## Metabolites identified in human feces by negative-mode reverse-phase LC-MS

Stool from people with bullous pemphigoid, an autoimmune blistering skin disease in which antibodies target hemidesmosome proteins, and from healthy controls was extracted and profiled by untargeted reverse-phase liquid chromatography with high-resolution mass spectrometry. This list gives the compounds identified in negative ionisation mode across all samples together. Identifications rest on accurate mass and fragment matches to spectral databases.

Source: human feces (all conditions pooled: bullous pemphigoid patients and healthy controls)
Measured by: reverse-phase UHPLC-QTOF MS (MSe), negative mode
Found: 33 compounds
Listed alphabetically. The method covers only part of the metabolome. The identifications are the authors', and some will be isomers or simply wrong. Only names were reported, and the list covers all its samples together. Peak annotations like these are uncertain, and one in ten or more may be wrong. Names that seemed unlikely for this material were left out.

12-Ketodeoxycholic acid; 2-Aminobutyric acid; 2-Hydroxypalmitic acid; 3-Aminoisobutyric acid; 4-Hydroxybenzoic acid; 4-Pyridoxic acid; 9,10,13-TriHOME; 9,10-DiHOME; Dodecanedioic acid; Enterolactone; Gallic acid; Gentisic acid; Gluconic acid; Glutaric acid; Hydroxyphenyllactic acid; Ile-Pro; Imidazolepropionic acid; Ketoleucine; N-Acetylleucine; N-Acetylphenylalanine; Ornithine; Oxindole-3-acetic acid; p-Cresol sulfate; Pyroglutamic acid.
Quinic acid; Serine; Suberic acid; Succinic acid; Uric acid; Uridine; Val-Phe; Val-Val; Xanthine.

The names cover several sources. Some are microbial products of diet or protein fermentation, such as enterolactone from plant lignans, p-cresol sulfate and imidazolepropionic acid. Others are plant-derived acids, including the phenolics gallic and gentisic acids and the cyclitol quinic acid. There are also a secondary bile acid, oxidised linoleic acid products (DiHOME and TriHOME), purines and short dipeptides.